Title: Sulfate

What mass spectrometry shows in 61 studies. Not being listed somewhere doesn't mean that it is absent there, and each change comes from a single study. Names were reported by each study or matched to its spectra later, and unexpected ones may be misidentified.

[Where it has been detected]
- blood plasma (Homo sapiens)	10 studies
- blood serum (Mus musculus)	6 studies
- blood serum (Homo sapiens)	5 studies
- blood plasma (Mus musculus)	5 studies
- feces (Homo sapiens)	3 studies
- urine (Homo sapiens)	3 studies
- cecal contents (Gallus gallus)	2 studies
- liver (Mus musculus)	2 studies
- liver (Bos grunniens)	1 study
- cultured cells (Candida albicans)	1 study
- CHO cells (Cricetulus griseus)	1 study
- tuber (Dioscorea polystachya)	1 study
- T47D cells (Homo sapiens)	1 study
- colorectal tumor (Homo sapiens)	1 study
- kidney (Homo sapiens)	1 study
- Hep3B cells (Homo sapiens)	1 study
- bronchial epithelial lining fluid (Homo sapiens)	1 study
- nasal lavage fluid (Homo sapiens)	1 study
- sputum (Homo sapiens)	1 study
- Ramos cells (Homo sapiens)	1 study
- colon (Macaca fascicularis)	1 study
- fruit flesh (Malus domestica)	1 study
- seed (Medicago truncatula)	1 study
- blood serum (Moschus berezovskii)	1 study
- intestinal contents (Mus musculus)	1 study
- hippocampus (Mus musculus)	1 study
- feces (Mus musculus)	1 study
- gut contents (Mus musculus)	1 study
- epididymal white adipose tissue (Mus musculus)	1 study
- skeletal muscle (Mus musculus)	1 study
- visceral white adipose tissue (Mus musculus)	1 study
- embryonic stem cells (Mus musculus)	1 study
- blood serum (Mus musculus with Babesia microti)	1 study
- blood plasma (Ovis aries)	1 study
- colonic contents (Ovis aries)	1 study
- root (Panicum virgatum with Laccaria bicolor)	1 study
- cultured cells (Pseudomonas aeruginosa)	1 study
- cecal content (Rattus norvegicus)	1 study
- blood serum (Rattus norvegicus)	1 study
- esophagus (Rattus norvegicus)	1 study
- blood serum (Sus scrofa)	1 study
- mycelium (Verticillium dahliae)	1 study

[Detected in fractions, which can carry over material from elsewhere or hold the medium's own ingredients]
- cultured cells, culture medium (Trypanosoma congolense)	1 study
- culture medium (Trypanosoma congolense)	1 study

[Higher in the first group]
- ketogenic diet vs control purified diet — feces of mice — 2.6× (n=5)

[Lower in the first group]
- ccRCC tumour vs adjacent normal kidney — surgically resected human kidney tissue from clear cell renal cell carcinoma patients — 2× (n=11)